## Left ventricular metabolites in rats with heart failure after coronary ligation versus sham-operated rats (HILIC LC-MS, negative mode)

In male Sprague-Dawley rats, heart failure was induced by permanently tying the left anterior descending coronary artery, which causes a myocardial infarction of the anterior wall. Controls had the same surgery with the suture left untied. After 12 weeks, part of the left ventricle was extracted with cold methanol and profiled by hydrophilic-interaction LC-MS in negative ion mode. Both groups were sedentary.

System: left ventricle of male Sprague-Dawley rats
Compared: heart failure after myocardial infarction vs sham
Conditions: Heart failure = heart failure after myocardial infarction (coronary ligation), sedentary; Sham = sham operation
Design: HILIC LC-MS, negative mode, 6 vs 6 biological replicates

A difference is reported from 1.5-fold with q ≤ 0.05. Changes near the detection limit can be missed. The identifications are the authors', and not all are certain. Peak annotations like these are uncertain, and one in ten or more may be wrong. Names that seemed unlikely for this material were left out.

Of 48 compounds tested, none was higher and 4 lower in “Heart failure” than in “Sham”.

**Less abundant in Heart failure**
name,fold change,same direction in,q
Carnosine,3.1×,6/6,0.02
Anserine,2.8×,6/6,0.03
2-Phosphoglyceric acid,2.4×,6/6,0.03
CDP-ethanolamine,1.7×,6/6,0.03

The histidine-containing dipeptides carnosine and anserine both fall in failing hearts, together with the glycolytic intermediate 2-phosphoglyceric acid. The sampled anterior wall lies in the territory of the tied artery, where scar replaces much of the muscle. Lower levels of muscle-rich metabolites may therefore partly reflect fewer cardiomyocytes in the sample rather than changes within surviving cells.